Metabolites in flowers compared with leaves of Oldenlandia diffusa

Oldenlandia diffusa is a medicinal herb of the Rubiaceae used in traditional Chinese medicine. Flowers and leaves were collected from plantation-grown plants during flowering, and each sample pooled one tissue from several plants. Extracts were analysed with a targeted LC-MS/MS panel aimed at plant specialised metabolites such as iridoid glycosides, flavonoids and anthraquinones.

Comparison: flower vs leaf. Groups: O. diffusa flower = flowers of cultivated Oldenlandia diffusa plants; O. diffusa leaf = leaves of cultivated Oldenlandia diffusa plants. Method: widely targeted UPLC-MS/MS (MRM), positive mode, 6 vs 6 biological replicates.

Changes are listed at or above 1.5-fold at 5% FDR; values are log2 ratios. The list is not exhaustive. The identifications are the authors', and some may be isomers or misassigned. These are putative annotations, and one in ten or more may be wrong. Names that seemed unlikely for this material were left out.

Of 30 compounds tested, 13 were higher and 7 lower in “O. diffusa flower” than in “O. diffusa leaf”.

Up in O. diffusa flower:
  1-Hydroxy-3-methoxyanthraquinone  +3.9, 6/6 agree, q=2e-12
  2-Aminoadipic acid  +3.6, 6/6 agree, q=2e-15
  Cyanidin 3-glucoside  +3.1, 6/6 agree, q=4e-13
  Tyramine  +2.9, 6/6 agree, q=8e-13
  Luteolin 7-glucoside (tentative)  +2.1, 6/6 agree, q=3e-06
  1,3-Dihydroxy-2-methoxymethyl-9,10-anthraquinone (tentative)  +1.6, 6/6 agree, q=0.0007
  4-Hydroxycinnamic acid  +1.1, 6/6 agree, q=0.004
  Choline  +0.9, 6/6 agree, q=5e-12
  Pipecolic acid  +0.9, 6/6 agree, q=4e-09
  Agmatine  +0.8, 6/6 agree, q=4e-09
  N-Acetylputrescine  +0.7, 6/6 agree, q=3e-08
  Carnitine  +0.7, 6/6 agree, q=2e-05

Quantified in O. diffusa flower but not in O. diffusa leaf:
  4,5-Dicaffeoylquinic acid  6/6 replicates

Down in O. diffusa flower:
  Geniposide  -4.2, 6/6 agree, q=1e-11
  6-Methoxygeniposidic acid  -3.5, 6/6 agree, q=2e-08
  1-Hydroxy-2-methylanthraquinone (tentative)  -3.1, 6/6 agree, q=8e-10
  Asperuloside  -2.1, 6/6 agree, q=1e-07
  Apigenin 7-glucoside (tentative)  -1.7, 6/6 agree, q=4e-09
  Benzoic acid  -1.7, 6/6 agree, q=1e-08
  Methylasperuloside  -0.6, 6/6 agree, q=0.0003

The flowers held more cyanidin 3-glucoside, tyramine and two anthraquinones, and 4,5-dicaffeoylquinic acid was detected only in them. The leaves were richer in iridoid glycosides, namely geniposide, 6-methoxygeniposidic acid and asperuloside.